Annotated metabolites in leaves of Vernonanthura beyrichii (Asteraceae)

Leaves of the Brazilian shrub Vernonanthura beyrichii were dried and ground. They were extracted with 80% ethanol, defatted with hexane, and profiled by liquid chromatography with high-resolution Orbitrap mass spectrometry. The extract was part of a screen of Asteraceae species for inhibitors of dihydroorotate dehydrogenase from the parasite Leishmania major. This enzyme carries out the fourth step of de novo pyrimidine synthesis.

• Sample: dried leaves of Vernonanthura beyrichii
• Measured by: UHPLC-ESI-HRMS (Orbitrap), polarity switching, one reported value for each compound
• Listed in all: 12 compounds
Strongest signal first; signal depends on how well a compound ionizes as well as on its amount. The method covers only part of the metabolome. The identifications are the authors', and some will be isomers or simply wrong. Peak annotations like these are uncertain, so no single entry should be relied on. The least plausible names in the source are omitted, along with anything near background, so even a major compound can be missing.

| Rank | Molecule |
| --- | --- |
| 1 | Quinic acid |
| 2 | Isochlorogenic acid B |
| 3 | 3,5-Dicaffeoylquinic acid |
| 4 | 1,5-Dicaffeoylquinic acid |
| 5 | 4,5-Dicaffeoylquinic acid |
| 6 | Rutin |
| 7 | Cryptochlorogenic acid |
| 8 | Methyl 5-O-caffeoylquinate |
| 9 | 5-O-Feruloylquinic acid |
| 10 | 5-Caffeoylquinic acid |
| 11 | Methyl 4-O-caffeoylquinate |
| 12 | Kaempferol 3-O-rutinoside |

Quinic acid and its caffeoyl esters dominate the annotated compounds, both mono- and dicaffeoylquinic acids, alongside the flavonol glycosides rutin and kaempferol 3-O-rutinoside. The positional isomers of dicaffeoylquinic acid are tentative assignments that rest on retention time and fragmentation. Ion intensity also differs between compounds, so the ranking is not a direct measure of amount.